## Thr-Arg

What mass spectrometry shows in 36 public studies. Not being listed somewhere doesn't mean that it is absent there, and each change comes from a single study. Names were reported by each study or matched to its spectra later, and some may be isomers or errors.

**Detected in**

- feces (Homo sapiens) | 4 studies
- feces (Mus musculus) | 4 studies
- jejunal contents (Bos taurus) | 1 study
- semen (Capra hircus) | 1 study
- cultured cells (Chlorella) | 1 study
- hindgut (Cyprinus carpio) | 1 study
- hindgut (Cyprinus carpio with Aeromonas hydrophila) | 1 study
- intestinal contents (Cyprinus carpio) | 1 study
- brain (Eleutheronema tetradactylum) | 1 study
- liver (Eleutheronema tetradactylum) | 1 study
- cecal contents (Gallus gallus) | 1 study
- jejunal contents (Gallus gallus) | 1 study
- vagina (Homo sapiens) | 1 study
- blood plasma (Homo sapiens) | 1 study
- stomach (Homo sapiens) | 1 study
- colon (Homo sapiens) | 1 study
- A549 cells (Homo sapiens) | 1 study
- A549 cells (Homo sapiens with Alphainfluenzavirus influenzae) | 1 study
- saliva (Homo sapiens) | 1 study
- colorectum (Homo sapiens) | 1 study
- blood serum (Mus musculus) | 1 study
- cecal contents (Mus musculus) | 1 study
- liver (Mus musculus) | 1 study
- hepatocellular carcinoma (Mus musculus) | 1 study
- longissimus dorsi muscle (Oryctolagus cuniculus) | 1 study
- longissimus dorsi muscle (Ovis aries) | 1 study
- cultured cells (Staphylococcus aureus) | 1 study
- cultured cells (Streptomyces clavuligerus) | 1 study

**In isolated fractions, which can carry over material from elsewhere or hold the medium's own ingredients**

- cell suspension culture, soluble fraction (Arabidopsis thaliana) | 1 study
- cultured cells, culture medium (Enterococcus faecium) | 1 study
- cultured cells, culture medium (Lacticaseibacillus rhamnosus) | 1 study
- cultured cells, culture medium (Limosilactobacillus fermentum) | 1 study
- cultured cells, culture medium (Saccharomyces cerevisiae) | 1 study

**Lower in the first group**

- intestinal Muc2 knockout vs wild type, both with cerulein-induced acute pancreatitis — cecal contents of mice — 4.7× (n=5)
- Hypsizygus marmoreus vs none, both on a high-fat diet — feces of mice — 2.9× (n=5)